**Asp-Arg**

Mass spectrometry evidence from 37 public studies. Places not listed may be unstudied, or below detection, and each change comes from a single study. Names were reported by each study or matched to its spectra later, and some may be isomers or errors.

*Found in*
* feces (Mus musculus): 2 studies
* liver (Mus musculus): 2 studies
* cultured cells (Staphylococcus aureus): 2 studies
* cultured cells (Chlorella): 1 study
* hindgut (Cyprinus carpio): 1 study
* hindgut (Cyprinus carpio with Aeromonas hydrophila): 1 study
* intestinal contents (Cyprinus carpio): 1 study
* cecal contents (Gallus gallus): 1 study
* cecum (Gallus gallus): 1 study
* jejunal contents (Gallus gallus): 1 study
* liver (Gallus gallus): 1 study
* stomach (Homo sapiens): 1 study
* diabetic foot ulcer (Homo sapiens with Staphylococcus aureus): 1 study
* seminal plasma (Homo sapiens): 1 study
* A549 cells (Homo sapiens): 1 study
* A549 cells (Homo sapiens with Alphainfluenzavirus influenzae): 1 study
* feces (Homo sapiens): 1 study
* semen (Homo sapiens): 1 study
* cultured cells (Komagataella phaffii): 1 study
* intestinal contents (Micropterus salmoides): 1 study
* heart (Mus musculus): 1 study
* blood serum (Mus musculus): 1 study
* hepatocellular carcinoma (Mus musculus): 1 study
* tumor-associated macrophages (Mus musculus): 1 study
* intestinal contents (Mus musculus): 1 study
* intestinal contents (Mus musculus with Escherichia coli): 1 study
* rumen contents (Ovis aries): 1 study
* longissimus dorsi muscle (Ovis aries): 1 study
* colon (Rattus norvegicus): 1 study
* INS-1 cells (Rattus norvegicus): 1 study

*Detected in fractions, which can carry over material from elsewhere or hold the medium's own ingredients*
* cultured cells, culture medium (Akkermansia muciniphila): 1 study
* cultured cells, culture medium (Enterococcus faecium): 1 study
* cultured cells, culture medium (Lacticaseibacillus rhamnosus): 1 study
* cultured cells, culture medium (Limosilactobacillus fermentum): 1 study
* cultured cells, culture medium (Rhizopus microsporus): 1 study
* cultured cells, culture medium (Saccharomyces cerevisiae): 1 study
* cultured cells, culture medium (Saccharomyces cerevisiae with Weissella confusa): 1 study
* cultured cells, culture medium (Weissella confusa): 1 study
* synthetic bacterial community culture, culture medium (microbial community): 1 study

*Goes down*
* mild to moderate hepatic steatosis vs healthy liver — liver of 90-week-old Rhode Island Red hens — 1.6x (n=7)
* severe hepatic steatosis vs healthy liver — liver of 90-week-old Rhode Island Red hens — 1.9x (n=7)